# Annotated phenolic metabolites in dried leaves of Heterocoma gracilis

Leaves of Heterocoma gracilis, a Brazilian species of the daisy family (Asteraceae), were air-dried, extracted with aqueous ethanol and defatted with hexane. The extract was profiled by liquid chromatography with high-resolution Orbitrap mass spectrometry as part of a screen for inhibitors of Leishmania major dihydroorotate dehydrogenase, which catalyses a step in pyrimidine synthesis. Names come from an in-house Asteraceae library and are mostly tentative.

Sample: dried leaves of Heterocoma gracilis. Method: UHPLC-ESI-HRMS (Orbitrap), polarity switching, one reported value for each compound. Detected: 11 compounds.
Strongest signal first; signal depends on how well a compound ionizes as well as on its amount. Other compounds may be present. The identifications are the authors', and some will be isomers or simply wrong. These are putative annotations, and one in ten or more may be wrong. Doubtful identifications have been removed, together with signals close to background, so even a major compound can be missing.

- 3,5-Dicaffeoylquinic acid
- Tiliroside
- Cryptochlorogenic acid
- Quinic acid
- 4,5-Dicaffeoylquinic acid
- Methyl 5-O-caffeoylquinate
- 5-O-Feruloylquinic acid
- Kaempferol
- Quercitrin
- 5-Caffeoylquinic acid
- Apigenin 7-glucoside

Alongside caffeoylquinic acids, tiliroside ranks high; it is a kaempferol glucoside acylated with p-coumaric acid, and free kaempferol also appears. Dicaffeoylquinic isomers share a mass, so their positional assignments are tentative.